Targeted metabolites in wheat (Triticum aestivum cv. Alixan) third leaves 3 days after Zymoseptoria tritici inoculation

Wheat plants were mock-sprayed and, two days later, sprayed with spores of Zymoseptoria tritici, the fungus behind Septoria tritici blotch. Third leaves were sampled three days after inoculation, early in the fungus's long symptomless phase. A targeted LC-MS panel covered amino acids, flavonoids, defence hormones and hydroxycinnamic acid amides.

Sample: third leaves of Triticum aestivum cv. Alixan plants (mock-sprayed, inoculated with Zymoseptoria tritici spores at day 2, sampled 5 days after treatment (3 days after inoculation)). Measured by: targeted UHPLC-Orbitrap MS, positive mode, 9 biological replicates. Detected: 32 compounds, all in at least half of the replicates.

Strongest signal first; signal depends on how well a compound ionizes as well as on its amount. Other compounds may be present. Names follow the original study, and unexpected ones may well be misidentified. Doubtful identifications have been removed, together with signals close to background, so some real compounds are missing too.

| Rank | Molecule |
| --- | --- |
| 1 | Glutamic acid |
| 2 | Valine |
| 3 | Phenylalanine |
| 4 | Isoleucine |
| 5 | Glutamine |
| 6 | Caffeoylagmatine |
| 7 | Tryptophan |
| 8 | Tyrosine |
| 9 | Aspartic acid |
| 10 | Threonine |
| 11 | Feruloylagmatine |
| 12 | Asparagine |
| 13 | Sinapoylagmatine |
| 14 | Tricin |
| 15 | N-Caffeoylputrescine |
| 16 | Proline |
| 17 | Arginine |
| 18 | 10-OPDA |
| 19 | Feruloylputrescine |
| 20 | 4-Hydroxycinnamoylagmatine |
| 21 | Lysine |
| 22 | Methionine |
| 23 | Methyl jasmonate |
| 24 | Histidine |
| 25 | Methyl salicylate |
| 26 | Jasmonic acid |
| 27 | Salicylic acid |
| 28 | N-Feruloylcadaverine |
| 29 | Hydroxyproline |
| 30 | Abscisic acid glucose ester |
| 31 | Sinapoylputrescine |
| 32 | Abscisic acid |

Besides the free amino acids, agmatine conjugates of caffeic, ferulic and sinapic acid rank high. These hydroxycinnamic acid amides are defence-associated compounds typical of cereals. Leaf samples from inoculated plants also contain some fungal material.